== Metabolites in hemolymph plasma of Pacific white shrimp (Litopenaeus vannamei) infected with Vibrio parahaemolyticus after control dsRNA, negative ion mode ==

Shrimp were given injections, every 24 h, of a control double-stranded RNA targeting green fluorescent protein and, 48 h after the first, a dose of Vibrio parahaemolyticus, a marine bacterium that causes disease in farmed shrimp. Plasma was collected 24 h after infection into cold EDTA, cleared of hemocytes and bacteria by centrifugation, and profiled by untargeted reverse-phase LC-MS/MS. Each sample is a pool of hemolymph from several animals.

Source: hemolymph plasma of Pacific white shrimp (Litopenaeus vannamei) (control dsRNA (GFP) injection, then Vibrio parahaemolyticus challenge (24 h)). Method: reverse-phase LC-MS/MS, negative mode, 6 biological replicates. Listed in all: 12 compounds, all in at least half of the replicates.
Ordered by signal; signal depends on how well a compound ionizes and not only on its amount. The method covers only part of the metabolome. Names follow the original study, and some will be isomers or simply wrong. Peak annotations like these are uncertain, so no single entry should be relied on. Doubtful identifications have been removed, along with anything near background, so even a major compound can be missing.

1. PC 16:0_20:5
2. PC 18:1_20:5
3. PC 18:1_22:6
4. Uric acid
5. LPC 16:0
6. LPC 18:1
7. LPC 18:2
8. LPE 18:0
9. LPE 16:0
10. LPE 18:1
11. LPE 20:5
12. Glutamine

The profile is dominated by polyunsaturated phosphatidylcholines, chiefly with 20:5 and 22:6 chains, together with lysophospholipids. Uric acid, the end product of purine breakdown, is prominent among the small polar compounds.